Title: MG 15:0

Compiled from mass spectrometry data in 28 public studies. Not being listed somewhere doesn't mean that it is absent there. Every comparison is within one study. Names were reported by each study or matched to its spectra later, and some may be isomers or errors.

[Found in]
- feces (Homo sapiens)  4 studies
- blood serum (Mus musculus)  4 studies
- blood plasma (Homo sapiens)  3 studies
- blood serum (Homo sapiens)  3 studies
- breast milk (Homo sapiens)  2 studies
- cecal contents (Mus musculus)  2 studies
- feces (Felis catus)  1 study
- bronchial epithelial lining fluid (Homo sapiens)  1 study
- sputum (Homo sapiens)  1 study
- PC-3M cells (Homo sapiens)  1 study
- glioblastoma xenograft (Homo sapiens with Mus musculus)  1 study
- pancreas (Homo sapiens)  1 study
- gastrocnemius muscle (Mus musculus)  1 study
- milk (Mus musculus)  1 study
- blood plasma (Mus musculus)  1 study
- epididymal white adipose tissue (Mus musculus)  1 study
- skeletal muscle (Mus musculus)  1 study
- embryonic stem cells (Mus musculus)  1 study
- prostate (Mus musculus)  1 study
- striatum (Mus musculus)  1 study
- liver (Mus musculus)  1 study
- feces (Mus musculus)  1 study
- cecal content (Rattus norvegicus)  1 study
- cultured cells (Staphylococcus aureus)  1 study

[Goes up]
- KMT9α siRNA knockdown vs control siRNA (72 h) [human PC-3M prostate cancer cells]: 3x (n=6)

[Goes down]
- antibiotic treatment vs untreated [feces of female C57BL/6J mice]: quantified only in control (n=8)
- PDAC tumor vs non-tumor pancreatic tissue [pancreatic tissue from patients with pancreatic ductal adenocarcinoma]: 5.1x (n=33)